Leaf metabolites of the uninfected Arabidopsis med16 Mediator mutant compared with wild-type Col-0

MED16 (also known as SFR6) is a tail subunit of the Mediator co-regulator, needed for several hormone- and stress-responsive transcription programmes. Leaves of 5-week-old med16 T-DNA mutant and wild-type Col-0 plants were mock-infiltrated with 10 mM MgCl2 and harvested 24 h later for positive-mode reverse-phase LC-MS.

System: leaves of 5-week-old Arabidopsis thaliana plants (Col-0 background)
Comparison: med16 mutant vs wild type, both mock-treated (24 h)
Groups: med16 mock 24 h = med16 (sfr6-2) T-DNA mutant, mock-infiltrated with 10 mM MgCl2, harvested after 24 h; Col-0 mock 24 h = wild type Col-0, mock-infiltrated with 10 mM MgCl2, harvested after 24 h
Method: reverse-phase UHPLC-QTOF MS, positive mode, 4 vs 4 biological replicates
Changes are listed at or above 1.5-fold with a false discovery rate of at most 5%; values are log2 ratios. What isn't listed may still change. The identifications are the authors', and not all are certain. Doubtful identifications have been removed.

Of 44 compounds tested, 8 were higher and 5 lower in “med16 mock 24 h” than in “Col-0 mock 24 h”.

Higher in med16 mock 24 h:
Proline | +1.4, 4/4 agree
Jasmonoylisoleucine | +1.2, 4/4 agree
LPE 16:0 | +1.1, 4/4 agree
LPC 16:0 | +1.0, 4/4 agree
Tryptophan | +1.0, 4/4 agree
Methionine | +0.9, 4/4 agree
Uric acid | +0.7, 4/4 agree
Arginine | +0.6, 4/4 agree

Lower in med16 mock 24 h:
Quercetin 3-[rhamnosyl-(1->2)-rhamnosyl-(1->6)-glucoside] | -2.0, 4/4 agree
Kaempferol 3-(2''-rhamnosylgalactoside) 7-rhamnoside | -1.7, 4/4 agree
GABA | -1.5, 4/4 agree
Kaempferitrin | -1.4, 4/4 agree
8-Methylsulfinyloctyl isothiocyanate | -1.4, 4/4 agree

Flavonol glycosides of quercetin and kaempferol, including kaempferitrin, are 2.7- to 3.9-fold lower in the mutant. 8-Methylsulfinyloctyl isothiocyanate, a breakdown product of an aliphatic glucosinolate, is also reduced. Proline and jasmonoyl-isoleucine are higher.